Fecal metabolome of men with primary idiopathic infertility compared with fertile men

Stool samples from men with primary idiopathic infertility were compared with stool from men of proven fertility. Idiopathic infertility means that no cause was found after clinical, hormonal, genetic and imaging work-up. Metabolites were extracted from frozen feces and profiled by untargeted reverse-phase LC-MS/MS in both ionization modes. Fecal metabolites come from diet, from host secretions and from the gut microbiota.

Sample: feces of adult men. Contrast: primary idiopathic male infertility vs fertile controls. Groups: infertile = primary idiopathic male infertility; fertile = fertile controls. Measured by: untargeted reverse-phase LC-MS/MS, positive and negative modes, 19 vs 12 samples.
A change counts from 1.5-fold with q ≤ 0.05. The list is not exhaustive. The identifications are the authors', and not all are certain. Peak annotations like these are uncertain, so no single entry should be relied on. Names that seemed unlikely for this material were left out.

Of 341 compounds tested, none was higher and 1 lower in “infertile” than in “fertile”.

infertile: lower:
molecule	fold_change	same_direction_in
Thr-Gln	7.5×	18/19

The dipeptide Thr-Gln is lower in the infertile men. MS/MS alone may not separate it from isomeric dipeptides such as Gln-Thr. This is an observational comparison in which diet and other lifestyle factors were not controlled, so the difference shows an association rather than a cause.